Lipids of wheat (Triticum aestivum) anthers at the beginning of anthesis, positive-mode LC-MS

Anthers were excised from wheat spikes at Zadoks stage 60, when flowering begins, and frozen at once. Lipids were extracted with methanol-chloroform and separated by normal-phase chromatography, which groups lipids by head-group class, before high-resolution mass spectrometry in positive ion mode. Anthers are the preferred entry point for the Fusarium fungus that causes head blight, so their lipid content is of interest for disease susceptibility.

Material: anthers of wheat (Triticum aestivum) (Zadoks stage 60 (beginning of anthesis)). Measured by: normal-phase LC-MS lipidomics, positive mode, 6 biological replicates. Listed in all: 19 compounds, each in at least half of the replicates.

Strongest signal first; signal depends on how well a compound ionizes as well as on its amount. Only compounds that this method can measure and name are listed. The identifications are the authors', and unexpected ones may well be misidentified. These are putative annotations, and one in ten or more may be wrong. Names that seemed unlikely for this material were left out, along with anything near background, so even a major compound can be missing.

  PE 16:0_18:3
  PC 16:0_18:3
  DG 16:0_18:2
  LPC 18:1
  TG 16:0_18:2_18:3
  PC 16:0_18:2
  LPC 18:2
  PC 18:1_18:2
  LPC 16:0
  LPE 16:0
  PC 18:2_18:2
  LPC 18:3
  TG 16:0_16:0_18:2
  LPE 18:1
  PE 16:0_18:2
  DG 18:2_18:3
  TG 18:2_18:2_18:3
  TG 16:0_18:1_18:2
  PE 18:1_18:2

The species detected carry mostly palmitic (16:0), linoleic (18:2) and linolenic (18:3) acyl chains, the fatty acids typical of plant membranes and storage lipids. Phosphatidylethanolamine and phosphatidylcholine with 16:0 and 18:3 chains give the strongest signals, followed by diacylglycerol 16:0_18:2 and LPC 18:1. Positive-mode response differs widely between lipid classes, so signal is best compared within a class.